**PS 42:1**

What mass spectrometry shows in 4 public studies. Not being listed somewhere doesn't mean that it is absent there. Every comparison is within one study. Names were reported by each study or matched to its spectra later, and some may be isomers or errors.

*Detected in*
foreskin fibroblasts (Homo sapiens)	1 study
esophageal squamous cell carcinoma cells (Homo sapiens)	1 study
ovary (Mytilus edulis)	1 study
testis (Mytilus edulis)	1 study
fruit pericarp (Solanum lycopersicum)	1 study
leaf (Solanum lycopersicum)	1 study